**Effect of uric acid supplementation on metabolites in Lacticaseibacillus rhamnosus M2b conditioned MRS medium (HILIC, negative ion mode)**

Lacticaseibacillus rhamnosus M2b was grown anaerobically for 48 hours in MRS broth with or without 6400 µmol/L uric acid. The cell-free spent medium was then compared between the two conditions. The strain was of interest as a possible uric acid-degrading gut bacterium, relevant to hyperuricemia and gout.

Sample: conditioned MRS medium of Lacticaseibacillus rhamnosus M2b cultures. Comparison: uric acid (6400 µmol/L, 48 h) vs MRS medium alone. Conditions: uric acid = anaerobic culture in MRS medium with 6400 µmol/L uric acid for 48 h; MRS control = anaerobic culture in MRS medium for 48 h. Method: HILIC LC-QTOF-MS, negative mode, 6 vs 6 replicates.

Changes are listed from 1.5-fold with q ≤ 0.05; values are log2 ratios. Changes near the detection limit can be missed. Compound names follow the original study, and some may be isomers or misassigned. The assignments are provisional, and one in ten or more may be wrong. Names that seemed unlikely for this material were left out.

Of 185 compounds compared, 40 were higher and 19 lower in “uric acid” than in “MRS control”.

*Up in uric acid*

| compound | log2 ratio | same direction in |
| --- | --- | --- |
| 2'-Deoxyinosine | +3.4 | 6/6 |
| Dihydrouracil | +3.1 | 6/6 |
| Glycerol 3-phosphate | +2.5 | 6/6 |
| Phenyllactic acid | +2.0 | 6/6 |
| Glutathione | +2.0 | 6/6 |
| 3-Phosphoglyceric acid | +1.9 | 6/6 |
| ADP | +1.9 | 6/6 |
| 4-Hydroxyphenylpyruvic acid | +1.8 | 6/6 |
| Deoxyuridine | +1.7 | 6/6 |
| Val-Val | +1.7 | 6/6 |
| Tyr-Val | +1.7 | 6/6 |
| Trp-Thr | +1.7 | 6/6 |
| Hypoxanthine | +1.6 | 6/6 |
| Thr-Glu | +1.6 | 6/6 |
| Ala-Ile | +1.5 | 6/6 |
| 2-Hydroxybutyric acid | +1.5 | 6/6 |
| Thymidine | +1.4 | 6/6 |
| 6-Phosphogluconic acid | +1.3 | 6/6 |
| Tyr-Thr | +1.1 | 6/6 |
| Phenylpyruvic acid | +1.1 | 6/6 |
| Phe-Gly | +1.1 | 6/6 |
| Thr-Val | +0.9 | 6/6 |
| Phosphoenolpyruvic acid | +0.9 | 5/6 |
| Fructose 1,6-bisphosphate | +0.9 | 6/6 |
| dGMP | +0.9 | 6/6 |
| Lauric acid | +0.9 | 6/6 |
| AMP | +0.8 | 6/6 |
| Allantoin | +0.7 | 6/6 |
| IMP | +0.7 | 6/6 |
| Xanthine | +0.7 | 6/6 |
| Val-Ile | +0.7 | 6/6 |
| Val-Gln | +0.7 | 6/6 |
| dAMP | +0.6 | 6/6 |
| Arg-Trp | +0.6 | 6/6 |
| Ala-Ser | +0.6 | 6/6 |

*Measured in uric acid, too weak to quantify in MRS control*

| molecule | replicates detected |
| --- | --- |
| Uracil | 6/6 |
| 2-Phosphoglyceric acid | 6/6 |
| Arg-Met | 6/6 |
| Tyr-Ile | 6/6 |
| Leu-Ile | 5/6 |

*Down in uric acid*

| molecule | log2 ratio | same direction in |
| --- | --- | --- |
| Pantothenic acid | -2.8 | 6/6 |
| Gluconic acid | -2.8 | 6/6 |
| UDP-glucose | -2.4 | 6/6 |
| Tyrosine | -2.2 | 6/6 |
| S-Adenosylhomocysteine | -2.1 | 6/6 |
| Arg-Lys | -2.0 | 6/6 |
| CTP | -2.0 | 6/6 |
| Arg-Asp | -1.9 | 6/6 |
| Orotic acid | -1.0 | 6/6 |
| Glutamine | -0.9 | 6/6 |
| Cysteine | -0.9 | 6/6 |
| CMP | -0.8 | 6/6 |
| Arginine | -0.8 | 6/6 |
| Riboflavin | -0.8 | 6/6 |
| Fructose 6-phosphate | -0.7 | 6/6 |
| Creatine | -0.7 | 6/6 |
| Asp-Val or Val-Asp | -0.6 | 6/6 |
| Asp-Glu | -0.6 | 6/6 |

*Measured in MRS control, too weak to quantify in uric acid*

| compound | replicates detected |
| --- | --- |
| Citramalic acid or 2-Hydroxyglutaric acid | 6/6 |

Uric acid is the largest difference because it was added to one medium. Purine-related compounds also differ: xanthine, hypoxanthine and 2'-deoxyinosine, and the uric acid breakdown product allantoin, are higher with uric acid. Among the decreases, pantothenic acid and gluconic acid fall most. No cell-free medium with uric acid was profiled, so uric acid's spontaneous breakdown products or impurities cannot be distinguished from bacterial metabolism.